Succinyladenosine

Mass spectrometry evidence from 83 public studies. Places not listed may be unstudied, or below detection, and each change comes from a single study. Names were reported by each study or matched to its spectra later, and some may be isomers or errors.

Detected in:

• blood plasma (Homo sapiens): 10 studies
• urine (Homo sapiens): 7 studies
• blood serum (Homo sapiens): 6 studies
• blood serum (Mus musculus): 5 studies
• liver (Mus musculus): 4 studies
• HEK293 cells (Homo sapiens): 2 studies
• breast milk (Homo sapiens): 2 studies
• cerebral cortex (Mus musculus): 2 studies
• heart (Mus musculus): 2 studies
• gastrocnemius muscle (Mus musculus): 2 studies
• blood plasma (Mus musculus): 2 studies
• brain (Mus musculus): 2 studies
• heart (Sus scrofa): 2 studies
• leaf (Arabidopsis thaliana): 1 study
• leaf (Arabidopsis thaliana with Pseudomonas syringae): 1 study
• skeletal muscle (Capra hircus): 1 study
• ovary (Capra hircus): 1 study
• uterus (Capra hircus): 1 study
• whole body (Drosophila melanogaster): 1 study
• head (Drosophila melanogaster): 1 study
• heart (Homo sapiens): 1 study
• saliva (Homo sapiens): 1 study
• HONE-1 cells (Homo sapiens): 1 study
• NCI-H28 cells (Homo sapiens): 1 study
• colostrum (Homo sapiens): 1 study
• HK-2 cells (Homo sapiens): 1 study
• colon (Homo sapiens): 1 study
• bronchial epithelial lining fluid (Homo sapiens): 1 study
• Ramos cells (Homo sapiens): 1 study
• feces (Homo sapiens): 1 study
• patient-derived xenograft tumor (Homo sapiens with Mus musculus): 1 study
• breast tumor (Homo sapiens): 1 study
• meconium (Homo sapiens): 1 study
• MCF-7 cells (Homo sapiens): 1 study
• MDA-MB-231 cells (Homo sapiens): 1 study
• glioblastoma xenograft (Homo sapiens with Mus musculus): 1 study
• pancreas (Homo sapiens): 1 study
• Panc 10.05 cells (Homo sapiens): 1 study
• ISE6 cells (Ixodes scapularis): 1 study
• ISE6 cells (Ixodes scapularis with Anaplasma phagocytophilum): 1 study
• ISE6 cells (Ixodes scapularis with Borrelia burgdorferi): 1 study
• ISE6 cells (Ixodes scapularis with Rickettsia buchneri): 1 study
• hippocampus (Mus musculus): 1 study
• tumor-associated macrophages (Mus musculus): 1 study
• heart left ventricle (Mus musculus): 1 study
• kidney (Mus musculus): 1 study
• lung (Mus musculus): 1 study
• NIH-3T3 cells (Mus musculus): 1 study
• lens fiber cells (Mus musculus): 1 study
• epididymal white adipose tissue (Mus musculus): 1 study
• skeletal muscle (Mus musculus): 1 study
• visceral white adipose tissue (Mus musculus): 1 study
• prostate (Mus musculus): 1 study
• placenta (Mus musculus): 1 study
• fetal serum (Mus musculus): 1 study
• cecal contents (Mus musculus): 1 study
• B cells (Mus musculus): 1 study
• quadriceps muscle (Mus musculus): 1 study
• embryonic fibroblasts (Mus musculus): 1 study
• striatum (Mus musculus): 1 study
• feces (Mus musculus): 1 study
• longissimus dorsi muscle (Oryctolagus cuniculus): 1 study
• liver (Rattus norvegicus): 1 study
• blood serum (Rattus norvegicus): 1 study
• urine (Rattus norvegicus): 1 study
• cultured cells (Saccharomyces cerevisiae): 1 study
• cultured cells (Streptomyces virginiae): 1 study
• blood serum (Sus scrofa): 1 study
• supragingival dental plaque (microbial community with Homo sapiens): 1 study

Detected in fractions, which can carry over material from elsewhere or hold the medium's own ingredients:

• HCE-T cells, culture medium (Homo sapiens): 1 study

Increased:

• left colon tissue from colorectal cancer patients; left-sided tubular adenocarcinoma vs matched normal colon: 2.4-fold (n=10)
• feces of female C57BL/6J mice; antibiotic treatment vs untreated: 11-fold (n=8)
• leaves of 5-week-old Arabidopsis thaliana plants (Col-0 background); P. syringae DC3000 vs mock (72 h), wild type Col-0: 2.2-fold (n=4)
• leaves of 5-week-old Arabidopsis thaliana plants (Col-0 background); P. syringae DC3000 vs mock (72 h), med16 mutant: 2.5-fold (n=4)
• leaves of 5-week-old Arabidopsis thaliana plants (Col-0 background); P. syringae DC3000 vs mock (72 h), med18 mutant: 2-fold (n=4)
• leaves of 5-week-old Arabidopsis thaliana plants (Col-0 background); P. syringae DC3000 vs mock (72 h), med25 mutant: 1.7-fold (n=4); this study has 2 more such comparisons
• ovaries of female Jining Gray goats; 4 months old vs 2 months old: 1.6-fold (n=5)
• human PC-3M prostate cancer cells; KMT9α siRNA knockdown vs control siRNA (72 h): quantified only in KMT9α knockdown (n=6)
• urine of Sprague-Dawley rats; cigarette smoke exposure vs none, 9 weeks: 2.2-fold (n=10)

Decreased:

• immortalized mouse embryonic fibroblasts (Pkm2 floxed, Cre-ER); Pkm2 knockout (4-hydroxytamoxifen-induced Cre-ER) vs wild type: 2.4-fold (n=4)
• left ventricular myocardium of male C57BL/6J mice; myocardial ischemia-reperfusion (infarct border zone) vs sham: 2-fold (n=8)
• pancreatic tissue from patients with pancreatic ductal adenocarcinoma; PDAC tumor vs non-tumor pancreatic tissue: 1.7-fold (n=33)